**Lys-Ile**

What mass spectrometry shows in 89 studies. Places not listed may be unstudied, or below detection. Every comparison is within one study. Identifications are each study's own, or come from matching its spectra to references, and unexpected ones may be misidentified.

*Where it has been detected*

* feces (Mus musculus): 13 studies
* feces (Homo sapiens): 11 studies
* cecal contents (Mus musculus): 5 studies
* liver (Mus musculus): 4 studies
* colon contents (Mus musculus): 3 studies
* liver (Eleutheronema tetradactylum): 2 studies
* cecal contents (Gallus gallus): 2 studies
* saliva (Homo sapiens): 2 studies
* intestinal contents (Larimichthys crocea): 2 studies
* blood serum (Mus musculus): 2 studies
* intestinal contents (Mus musculus): 2 studies
* intestinal contents (Acrossocheilus fasciatus): 1 study
* salivary gland (Aedes aegypti): 1 study
* cultured cells (Alexandrium pacificum): 1 study
* hindgut (Apis mellifera): 1 study
* liver (Aquarana catesbeiana): 1 study
* whole plant (Arabidopsis thaliana): 1 study
* polyp (Aurelia coerulea): 1 study
* polyp (Aurelia coerulea with Bacillus paramycoides): 1 study
* fruiting body (Auricularia heimuer): 1 study
* leaf (Chimonobambusa quadrangularis): 1 study
* hindgut (Cyprinus carpio): 1 study
* hindgut (Cyprinus carpio with Aeromonas hydrophila): 1 study
* intestine (Eleutheronema tetradactylum): 1 study
* jejunal contents (Gallus gallus): 1 study
* leaf (Glycine max): 1 study
* root (Glycine max): 1 study
* seed (Glycine max): 1 study
* stem (Glycine max): 1 study
* myometrium (Homo sapiens): 1 study
* HCT116 cells (Homo sapiens): 1 study
* bronchoalveolar lavage fluid (Homo sapiens): 1 study
* diabetic foot ulcer (Homo sapiens with Staphylococcus aureus): 1 study
* left atrial appendage (Homo sapiens): 1 study
* skin fibroblasts (Homo sapiens): 1 study
* uterine fluid (Homo sapiens): 1 study
* colorectum (Homo sapiens): 1 study
* cultured cells (Klebsiella pneumoniae): 1 study
* intestinal contents (Micropterus salmoides): 1 study
* sperm (Mus musculus): 1 study
* heart left ventricle (Mus musculus): 1 study
* feces (Mus musculus with Rhizopus microsporus): 1 study
* tumor-associated macrophages (Mus musculus): 1 study
* colon (Mus musculus): 1 study
* intestinal contents (Mus musculus with Escherichia coli): 1 study
* longissimus dorsi muscle (Oryctolagus cuniculus): 1 study
* feces (Ovis aries): 1 study
* gill (Penaeus vannamei): 1 study
* pod (Phaseolus vulgaris): 1 study
* cecal contents (Rattus norvegicus): 1 study
* colon (Rattus norvegicus): 1 study
* blood serum (Rattus norvegicus): 1 study
* cultured cells (Salmonella enterica): 1 study
* liver (Silurus meridionalis): 1 study
* fruit (Solanum lycopersicum): 1 study
* colon contents (Sus scrofa): 1 study
* feces (Trachemys scripta elegans): 1 study
* fermented vegetable (microbial community with Brassica napus with Allium chrysanthum): 1 study

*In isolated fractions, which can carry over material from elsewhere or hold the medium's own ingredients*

* cultured cells, culture medium (Enterococcus faecium): 1 study
* cultured cells, culture medium (Rhizopus microsporus): 1 study
* cultured cells, culture medium (Saccharomyces cerevisiae): 1 study
* cultured cells, extracellular vesicles (Shewanella oneidensis): 1 study

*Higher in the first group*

* DSS-induced colitis vs healthy control — cecal contents of C57 mice — 2.4× (n=8)

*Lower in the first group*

* intestinal Muc2 knockout vs wild type, both with cerulein-induced acute pancreatitis — cecal contents of mice — 8.2× (n=5)
* chronic restraint stress vs no stress — caecal contents of male rats — 2.4× (n=6)
* post-cholecystectomy diarrhea vs healthy — human stool — 2.6× (n=17)
* fermentation day 10 vs day 0 — Huang Suan fermented vegetable made from young rapeseed pods and Allium chrysanthum — 2.2× (n=3)
* fermentation day 20 vs day 0 — Huang Suan fermented vegetable made from young rapeseed pods and Allium chrysanthum — 1.9× (n=3)
* 24 h fasting vs ad libitum feeding — intestinal contents of male C57BL/6J mice — 3.9× (n=5)